# Phosphatidylcholine and phosphatidylethanolamine species in the sham-operated mouse brain hemisphere

Lipids were extracted from one brain hemisphere of adult male mice that had a sham operation, the control surgery for the transient middle cerebral artery occlusion stroke model. The mice were perfused with saline before the tissue was removed, which clears most blood from the brain. Lipids were analysed by reverse-phase liquid chromatography and mass spectrometry in negative ion mode, which reports phosphatidylcholines and phosphatidylethanolamines including their plasmalogen (P-) forms.

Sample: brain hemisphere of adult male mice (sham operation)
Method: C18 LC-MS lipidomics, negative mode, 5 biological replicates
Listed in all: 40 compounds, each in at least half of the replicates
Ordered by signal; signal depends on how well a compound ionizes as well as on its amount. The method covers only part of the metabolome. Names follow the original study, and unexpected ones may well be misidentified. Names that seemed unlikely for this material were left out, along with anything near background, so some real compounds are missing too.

| Rank | Molecule |
| --- | --- |
| 1 | PC 16:0_18:1 |
| 2 | PE 18:0_20:4 |
| 3 | PC 16:0_16:0 |
| 4 | PE P-18:0_22:6 |
| 5 | PE P-16:0_22:6 |
| 6 | PE 16:0_22:6 |
| 7 | PC 16:0_20:4 |
| 8 | PE P-18:0_18:1 |
| 9 | PE P-18:0_20:4 |
| 10 | PC 16:0_22:6 |
| 11 | PC 16:0_18:0 |
| 12 | PC 18:0_18:1 |
| 13 | PE P-18:0_22:4 |
| 14 | PE 18:0_18:1 |
| 15 | PC 18:0_20:4 |
| 16 | PE P-16:0_20:4 |
| 17 | PE P-16:0_18:1 |
| 18 | PE 16:0_20:4 |
| 19 | PE P-18:1_18:1 |
| 20 | PE 18:1_20:4 |
| 21 | PE 18:1_22:6 |
| 22 | PE 18:1_18:1 |
| 23 | PC 18:1_20:4 |
| 24 | PE 18:0_22:4 |
| 25 | PE 16:0_18:1 |
| 26 | PC 16:0_16:1 |
| 27 | PC 18:1_18:1 |
| 28 | PC 16:1_18:1 |
| 29 | PC 18:0_22:6 |
| 30 | PC 18:1_22:6 |
| 31 | PC 16:0_20:3 |
| 32 | PE 18:0_20:3 |
| 33 | PE 18:0_22:5 |
| 34 | PE 18:1_18:2 |
| 35 | PC 18:0_22:4 |
| 36 | PE 16:0_18:0 |
| 37 | PC 18:0_20:3 |
| 38 | PC 18:2_20:4 |
| 39 | PC P-16:0_20:4 |
| 40 | PC O-16:0_20:4 |

Among the most intense species are PC 16:0_18:1, PE 18:0_20:4 and ethanolamine plasmalogens carrying docosahexaenoic acid (PE P-18:0_22:6, PE P-16:0_22:6). Plasmalogen PE rich in polyunsaturated chains is characteristic of neural membranes and myelin. The hemisphere includes white and grey matter, so the list averages over many cell types.